Free fatty acids and hydroxy fatty acids in newborn mouse epidermis (Fatp4 heterozygous controls)

Epidermis from newborn mice heterozygous for a Fatp4 (Slc27a4) mutation was separated from dermis with EDTA and lyophilized. Free lipids were extracted and fractionated, and the pooled fatty acid fractions were analysed by direct-infusion electrospray mass spectrometry in negative-ion mode, with internal standards and normalization to dry weight. FATP4 is an acyl-CoA synthetase that activates very long and ultralong fatty acids for barrier lipid synthesis.

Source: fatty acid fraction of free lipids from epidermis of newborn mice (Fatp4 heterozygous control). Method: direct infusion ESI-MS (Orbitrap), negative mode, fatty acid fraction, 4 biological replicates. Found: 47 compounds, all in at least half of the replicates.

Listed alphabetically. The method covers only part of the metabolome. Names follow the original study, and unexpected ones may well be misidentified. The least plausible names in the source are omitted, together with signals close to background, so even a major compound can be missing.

| Name | Found in |
| --- | --- |
| alpha-hydroxy 18:1-AHFA | 4/4 |
| alpha-hydroxy 18:2-AHFA | 4/4 |
| Arachidic acid | 4/4 |
| Behenic acid | 4/4 |
| FA 16:1 | 4/4 |
| FA 17:1 | 4/4 |
| FA 18:1 | 4/4 |
| FA 18:2 | 4/4 |
| FA 18:3 | 4/4 |
| FA 20:1 | 4/4 |
| FA 20:4 | 4/4 |
| FA 20:4;O | 4/4 |
| FA 20:5 | 4/4 |
| FA 22:1 | 4/4 |
| FA 22:6 | 4/4 |
| FA 24:0;O | 4/4 |
| FA 24:1 | 4/4 |
| FA 24:1;O | 2/4 |
| FA 26:0;O | 4/4 |
| FA 26:1 | 4/4 |
| FA 28:0 | 4/4 |
| FA 28:1 | 4/4 |
| FA 30:0 | 4/4 |
| FA 30:0;O | 4/4 |
| FA 30:1 | 4/4 |
| FA 32:0;O | 4/4 |
| FA 32:1 | 4/4 |
| FA 32:2 | 2/4 |
| FA 34:0;O | 4/4 |
| FA 34:1 | 3/4 |
| FA 34:2 | 2/4 |
| FAHFA 18:2/30:0;O | 4/4 |
| FAHFA 18:2/32:0;O | 4/4 |
| FAHFA 18:2/32:1;O or FAHFA 18:3/32:0;O | 4/4 |
| FAHFA 18:2/34:0;O | 4/4 |
| FAHFA 18:2/34:1;O | 4/4 |
| FAHFA 18:2/34:2;O | 4/4 |
| FAHFA 18:2/36:1;O | 4/4 |
| FAHFA 18:2/36:2;O | 4/4 |
| Heptadecanoic acid | 4/4 |
| Hexacosanoic acid | 4/4 |
| Lignoceric acid | 4/4 |
| Myristic acid | 4/4 |
| Pentacosanoic acid | 4/4 |
| Pentadecanoic acid | 4/4 |
| Stearic acid | 4/4 |
| Tricosanoic acid | 4/4 |

The fraction holds non-hydroxy fatty acids from myristic acid up to 34-carbon chains, along with hydroxy fatty acids. It also contains esters in which linoleate is attached to a 30- to 36-carbon ω-hydroxy fatty acid (listed as FAHFA). These esters are the acyl moieties of epidermal ω-O-acylceramides.